Negative-mode lipids of Emiliania huxleyi BOF92 six hours after EhV99B1 infection

Emiliania huxleyi is a bloom-forming marine coccolithophore. Its specific lytic virus, EhV, is a large double-stranded DNA virus that reprograms host lipid metabolism, including supplying its own sphingolipid synthesis genes. Cultures of strain BOF92 were sampled six hours after inoculation with EhV99B1, at roughly one virus particle per cell, and cellular lipids were profiled by reverse-phase liquid chromatography–mass spectrometry in negative ion mode.

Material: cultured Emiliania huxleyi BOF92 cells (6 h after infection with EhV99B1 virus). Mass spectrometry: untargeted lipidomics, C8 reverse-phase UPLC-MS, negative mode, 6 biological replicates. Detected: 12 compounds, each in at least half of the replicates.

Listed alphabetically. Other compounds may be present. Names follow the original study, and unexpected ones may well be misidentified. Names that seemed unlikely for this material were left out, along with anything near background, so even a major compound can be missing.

FA 16:1
FA 18:1
FA 18:2
FA 18:3
FA 18:4
FA 20:5
FA 22:6
Palmitic acid
PG 16:0_16:1
PG 16:1_16:1
PG 16:1_20:5
Stearic acid

The detected free fatty acids range from saturated palmitic and stearic acids to the polyunsaturated 18:4, 20:5 and 22:6 chains characteristic of haptophytes. Phosphatidylglycerols with 16:0, 16:1 and 20:5 chains, a class largely found in chloroplast membranes, are also detected.